Positive-mode HILIC metabolite and lipid profile of plasma from normal female Sprague Dawley rats

Plasma from unoperated, untreated female Sprague Dawley rats, the normal controls of a knee osteoarthritis study, was extracted with methanol and acetonitrile. The extract was analysed by hydrophilic interaction chromatography with positive-ion high-resolution mass spectrometry, which captures amino acids, choline compounds, acylcarnitines and phospholipids.

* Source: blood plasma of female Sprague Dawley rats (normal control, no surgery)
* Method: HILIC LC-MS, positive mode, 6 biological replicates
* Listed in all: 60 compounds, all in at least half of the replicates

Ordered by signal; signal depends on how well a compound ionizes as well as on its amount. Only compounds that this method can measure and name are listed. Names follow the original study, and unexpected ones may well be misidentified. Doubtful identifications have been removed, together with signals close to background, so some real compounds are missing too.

LPC 16:0; Valine; LPC 18:2; Creatinine; LPC 20:4; Proline; N1-Methyl-4-pyridone-3-carboxamide; Trigonelline; Arginine; PC 16:0_22:6; PC 16:0_22:4; Glutamine; Carnitine; LPC 18:1; Taurine; Nicotinamide; Isoleucine; PC 16:0_22:5; Dimethylglycine; Betaine; Phenylalanine; 4-Guanidinobutanoic acid; Histidine; 2-Methylbutyrylcarnitine; Glycerophosphocholine.
1-Methylnicotinamide; 4-Pyridoxic acid; LPC 18:3; PC 16:0_16:0; Pipecolic acid; LPC 17:0; Creatine; Citrulline; PC 14:0_16:0; Anserine; ADMA; PC P-18:0/16:0; 3-Methylhistidine; LPE 18:1; Sphingosine; Methionine; SM 18:1;O2/22:0; 3-Hydroxyisovalerylcarnitine; PE P-18:0/22:4; PC P-18:0/22:4; Thiamine; SM 18:1;O2/14:0; Kynurenic acid; CAR 18:1; trans-Urocanic acid.
Phenylacetylglycine: found in 5 of 6; SM 18:1;O2/20:0; CAR 18:2; Sphinganine; CAR 14:1; Choline; CAR 12:0; CAR 2:0; Riboflavin; CAR 16:1.

Lysophosphatidylcholines, led by LPC 16:0, and amino acids such as valine and proline dominate the profile. Creatinine and the nicotinamide catabolite N1-methyl-4-pyridone-3-carboxamide are also prominent. Trigonelline is likely to come from plant material in the diet.